**Imidazolepropionic acid**

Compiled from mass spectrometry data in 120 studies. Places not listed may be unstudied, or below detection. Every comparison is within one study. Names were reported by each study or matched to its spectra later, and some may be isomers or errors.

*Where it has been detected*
• feces (Mus musculus); 18 studies
• feces (Homo sapiens); 17 studies
• blood plasma (Homo sapiens); 14 studies
• blood serum (Mus musculus); 11 studies
• blood serum (Homo sapiens); 8 studies
• urine (Homo sapiens); 4 studies
• colon contents (Mus musculus); 4 studies
• liver (Mus musculus); 4 studies
• cecal contents (Gallus gallus); 3 studies
• cecal contents (Mus musculus); 3 studies
• blood plasma (Mus musculus); 3 studies
• breast milk (Homo sapiens); 2 studies
• intestinal contents (Mus musculus); 2 studies
• gastrocnemius muscle (Mus musculus); 2 studies
• quadriceps muscle (Mus musculus); 2 studies
• brain (Mus musculus); 2 studies
• cecal contents (Rattus norvegicus); 2 studies
• blood serum (Rattus norvegicus); 2 studies
• feces (Andrias davidianus); 1 study
• rumen fluid (Bos grunniens); 1 study
• rumen fluid (Bos taurus); 1 study
• feces (Felis catus); 1 study
• intestinal contents (Gallus gallus); 1 study
• cecum (Gallus gallus); 1 study
• colostrum (Homo sapiens); 1 study
• saliva (Homo sapiens); 1 study
• nasal lavage fluid (Homo sapiens); 1 study
• sputum (Homo sapiens); 1 study
• patient-derived xenograft tumor (Homo sapiens with Mus musculus); 1 study
• meconium (Homo sapiens); 1 study
• glioblastoma xenograft (Homo sapiens with Mus musculus); 1 study
• pancreas (Homo sapiens); 1 study
• cecal contents (Mus musculus with Clostridioides difficile); 1 study
• feces (Mus musculus with Romboutsia ilealis); 1 study
• hepatocellular carcinoma (Mus musculus); 1 study
• feces (Mus musculus with Saccharomyces boulardii); 1 study
• colon (Mus musculus); 1 study
• lung (Mus musculus); 1 study
• gut contents (Mus musculus); 1 study
• epididymal white adipose tissue (Mus musculus); 1 study
• skeletal muscle (Mus musculus); 1 study
• visceral white adipose tissue (Mus musculus); 1 study
• prostate (Mus musculus); 1 study
• placenta (Mus musculus); 1 study
• fetal serum (Mus musculus); 1 study
• cerebral cortex (Mus musculus); 1 study
• striatum (Mus musculus); 1 study
• heart (Mus musculus); 1 study
• rumen fluid (Ovis aries); 1 study
• feces (Ovis aries); 1 study
• feces (Rattus norvegicus); 1 study
• blood serum (Sus scrofa); 1 study
• colon contents (Sus scrofa); 1 study
• heart (Sus scrofa); 1 study
• supragingival dental plaque (microbial community with Homo sapiens); 1 study
• cecal microbiota culture (microbial community with Mus musculus); 1 study

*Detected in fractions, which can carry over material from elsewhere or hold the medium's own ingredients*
• cultured cells, culture medium (Lacticaseibacillus rhamnosus); 1 study

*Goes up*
• ultra-processed diet vs unprocessed diet (2 weeks each, crossover), in fasting blood plasma of adults in an inpatient feeding trial: 2.5-fold (n=20)
• transplant recipients without GVHD (day 90) vs healthy sibling donors, in human EDTA blood plasma from adults in HLA-identical sibling stem cell transplant pairs: 1.9-fold (n=30)
• ketogenic diet vs control purified diet, in feces of mice: 4.1-fold (n=5)
• antibiotic cocktail (3 days) vs untreated, in faeces of 8-week-old male C57BL/6 mice: 3.2-fold (n=38)
• inflammatory bowel disease vs healthy controls, in human feces: 3.9-fold (n=43)
• cecal transfer from exercise-trained vs sedentary donors, both with hindlimb immobilization, in gastrocnemius muscle of adult female C57BL/6J mice: 2-fold (n=9)
• ultra-processed diet vs unprocessed diet (2 weeks each, crossover), in urine (spot and 24-h) of adults in an inpatient feeding trial: 2.5-fold (n=20)

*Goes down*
• azithromycin vs placebo after allogeneic stem cell transplantation, in blood plasma of patients after allogeneic hematopoietic stem cell transplantation for hematological malignancies: 1.6-fold (n=114)
• calorie restriction (fasted overnight) vs ad libitum feeding (not fasted), in blood serum of 87-week-old female C57BL/6J mice: 2-fold (n=8)
• calorie restriction in two meals (fasted overnight) vs ad libitum feeding (not fasted), in blood serum of 87-week-old female C57BL/6J mice: 2.7-fold (n=8)
• 8 h time-restricted feeding (fasted overnight) vs ad libitum feeding (not fasted), in blood serum of 87-week-old female C57BL/6J mice: 2.9-fold (n=7)
• postnatal day 56 vs postnatal day 21, vehicle-treated, in mid-brain segment including basal ganglia of C57BL/6 mice: 3.6-fold (n=6)
• Charles River (hyperparasitemia-susceptible) vs Jackson (resistant) vendor mice, in cecal content of 7-week-old female C57BL/6 mice: 3.5-fold (n=6)
• DSS-induced colitis vs healthy, in feces of mice: 3.5-fold (n=9)
• antibiotic treatment vs untreated, in feces of female C57BL/6J mice: 10-fold (n=8)
• cigarette smoke vs filtered air, 6 months, in lung of female ApoE-/- mice: 1.5-fold (n=9)